**Primary metabolites in whole wild-type Arabidopsis thaliana seedlings by GC-MS**

Wild-type (Col-0) Arabidopsis seedlings were grown for 10 days on MS agar with 3% sucrose. They were then moved to half-strength MS agar without sucrose or salt for 24 hours, and whole seedlings were collected. Polar metabolites were derivatized by methoximation and trimethylsilylation and measured by gas chromatography–time-of-flight mass spectrometry.

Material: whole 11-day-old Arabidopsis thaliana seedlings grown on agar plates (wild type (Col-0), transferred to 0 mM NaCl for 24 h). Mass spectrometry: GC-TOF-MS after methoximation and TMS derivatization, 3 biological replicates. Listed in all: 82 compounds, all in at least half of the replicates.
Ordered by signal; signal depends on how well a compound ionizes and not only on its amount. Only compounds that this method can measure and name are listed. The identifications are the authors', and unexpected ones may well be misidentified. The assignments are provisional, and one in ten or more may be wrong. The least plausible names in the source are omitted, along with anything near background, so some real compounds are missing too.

1. Glucose
2. Phosphate
3. Fructose
4. Sucrose
5. Glycine
6. Succinic acid
7. Putrescine
8. Serine
9. Palmitic acid
10. Glutamine
11. myo-Inositol
12. Ornithine
13. Fumaric acid
14. Alanine
15. Malic acid
16. Asparagine
17. GABA
18. Threonine
19. Proline
20. Citric acid
21. trans-Sinapic acid
22. Threonic acid
23. beta-Sitosterol
24. Aspartic acid
25. Ethanolamine
26. Glyceric acid
27. Phenylalanine
28. alpha-Linolenic acid
29. cis-Sinapic acid
30. Arginine
31. Lactic acid
32. Galactinol
33. Valine
34. Trehalose
35. myo-Inositol 1-phosphate
36. Shikimic acid
37. Dihydrouracil
38. Suberic acid
39. Linoleic acid
40. Nicotinic acid
41. cis-Caffeic acid
42. Spermidine
43. beta-Alanine
44. 2-Oxoglutaric acid
45. Glycerol
46. Isoleucine
47. Glutamic acid
48. Phytol
49. Leucine
50. Glutaric acid
51. Gluconolactone
52. Urea
53. Nicotianamine
54. Fructose 6-phosphate
55. Galacturonic acid
56. Raffinose
57. Homoserine
58. Glucose 6-phosphate
59. Lysine
60. Glycolic acid
61. Isocitric acid
62. Cysteine
63. Benzoic acid
64. Arabinose
65. Histidine
66. Tryptamine
67. Tyrosine
68. Maltose
69. Campesterol
70. Methionine
71. cis-Aconitic acid
72. Ribose
73. Ascorbic acid
74. Glycerol 3-phosphate
75. Isomaltose
76. Galactose
77. Gluconic acid
78. trans-Caffeic acid
79. Quinic acid
80. 1,3-Diaminopropane
81. Cystine
82. Glucuronolactone

Glucose leads the list, followed by phosphate, fructose and sucrose, with glycine, succinic acid and putrescine also among the strongest signals. The seedlings spent most of their growth on sucrose-containing medium, which may add to the sugar signals.